Plasma lipids and metabolites during acute non-severe COVID-19 (negative-mode LC-MS)

Plasma from hospitalised adults with non-severe COVID-19, still positive for SARS-CoV-2, was heat-inactivated, extracted with methanol–acetonitrile and analysed by reverse-phase liquid chromatography–mass spectrometry in negative ion mode. This mode favours acidic and anionic species such as phospholipids, bile acids, steroid sulfates and fatty acids.

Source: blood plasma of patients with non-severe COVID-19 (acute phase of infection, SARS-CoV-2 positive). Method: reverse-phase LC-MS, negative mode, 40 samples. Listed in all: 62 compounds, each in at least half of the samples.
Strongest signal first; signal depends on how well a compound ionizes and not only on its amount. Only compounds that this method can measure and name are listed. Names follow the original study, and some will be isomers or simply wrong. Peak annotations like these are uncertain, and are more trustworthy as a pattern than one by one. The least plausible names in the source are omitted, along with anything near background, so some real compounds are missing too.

| rank | name |
| --- | --- |
| 1 | LPC 16:0 |
| 2 | LPC 18:0 |
| 3 | LPC 18:2 |
| 4 | LPC 18:1 |
| 5 | Dehydroepiandrosterone sulfate |
| 6 | PC 18:0_20:4 |
| 7 | LPC 20:4 |
| 8 | SM 18:2;O2/16:0 |
| 9 | LPC 22:6 |
| 10 | LPC 16:1 |
| 11 | LPE 18:2 |
| 12 | LPC 20:3 |
| 13 | SM 18:1;O2/14:0 |
| 14 | LPE 20:4 |
| 15 | Glycochenodeoxycholic acid |
| 16 | LPE 18:1 |
| 17 | SM 18:2;O2/24:1 |
| 18 | LPE 16:0 |
| 19 | PE 18:0_18:2 |
| 20 | LPC O-16:0 |
| 21 | LPC 14:0 |
| 22 | LPC 20:5 |
| 23 | Chenodeoxycholic acid |
| 24 | LPC O-16:1 |
| 25 | Androsterone sulfate |
| 26 | PC 18:0_22:6 |
| 27 | LPC 20:2 |
| 28 | PE 18:0_20:4 |
| 29 | S1P |
| 30 | LPC O-18:1 |
| 31 | LPC 22:5 |
| 32 | LPC 18:3 |
| 33 | PE 20:4/P-16:0 |
| 34 | LPC 20:1 |
| 35 | Taurochenodeoxycholic acid |
| 36 | LPC 17:1 |
| 37 | LPI 18:1 |
| 38 | LPC O-18:0 |
| 39 | Docosahexaenoic acid |
| 40 | LPC 22:4 |
| 41 | PI 18:0_18:2 |
| 42 | 9,10-DiHOME |
| 43 | LPI 16:0 |
| 44 | Taurocholic acid |
| 45 | Etiocholanolone glucuronide |
| 46 | FA 24:1 |
| 47 | FA 20:4 |
| 48 | Hexadecanedioic acid |
| 49 | 13-HODE |
| 50 | Inosine |
| 51 | MG 18:1 |
| 52 | LPC 20:0 |
| 53 | Tauroursodeoxycholic acid |
| 54 | Hexacosanoic acid |
| 55 | N-Acetylneuraminic acid |
| 56 | Dehydroepiandrosterone |
| 57 | Indoxyl glucuronide |
| 58 | N-Acetyltryptophan |
| 59 | Xanthosine |
| 60 | Biliverdin |
| 61 | 3-Methoxy-4-hydroxyphenylglycol sulfate |
| 62 | Leu-Phe |

Lysophosphatidylcholines dominate, led by LPC 16:0 and LPC 18:0, with the steroid sulfate dehydroepiandrosterone sulfate the most prominent non-phospholipid. Conjugated bile acids such as glycochenodeoxycholic acid and sulfated steroids such as androsterone sulfate are also readily detected.